## Late versus early bracts of Ephedra monosperma over a five-week season

Cone bracts of wild Ephedra monosperma in Qinghai, China were collected in late May and again in late June, five weeks later, as the reproductive structures developed. Both samples were profiled by targeted LC-MS/MS. Bracts contain far less of the ephedrine alkaloids than the stems do.

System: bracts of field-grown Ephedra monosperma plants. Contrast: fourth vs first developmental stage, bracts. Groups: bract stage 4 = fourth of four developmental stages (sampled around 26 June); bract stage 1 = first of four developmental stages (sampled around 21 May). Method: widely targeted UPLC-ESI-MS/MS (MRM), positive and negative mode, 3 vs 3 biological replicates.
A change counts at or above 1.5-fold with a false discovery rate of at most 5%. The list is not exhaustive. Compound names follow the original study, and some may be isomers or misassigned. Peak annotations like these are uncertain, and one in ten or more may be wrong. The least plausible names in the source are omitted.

Of 26 compounds tested, 4 were higher and 6 lower in “bract stage 4” than in “bract stage 1”.

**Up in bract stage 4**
* Dihydrozeatin riboside  3.3x, 3/3 agree, q=4e-06
* Tryptamine  2.1x, 3/3 agree, q=0.0002
* Pyridoxamine  1.7x, 3/3 agree, q=0.002

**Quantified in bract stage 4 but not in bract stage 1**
* p-Coumaroylputrescine  3/3 replicates

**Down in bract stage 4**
* Phosphoethanolamine  5.1x, 3/3 agree, q=3e-06
* Methylephedrine  4.8x, 3/3 agree, q=4e-06
* Oxindole-3-acetic acid  3.7x, 3/3 agree, q=8e-05
* Ephedrine  2.7x, 3/3 agree, q=4e-06
* Allantoin  2.5x, 3/3 agree, q=4e-06
* Feruloylputrescine  2.1x, 3/3 agree, q=0.02

Methylephedrine and ephedrine fall in bracts over this period, as do phosphoethanolamine and allantoin. Dihydrozeatin riboside and tryptamine rise, and p-coumaroylputrescine was detected only at the later time. Bracts of the second stage still resemble the first, while those of the third lie partway along this shift.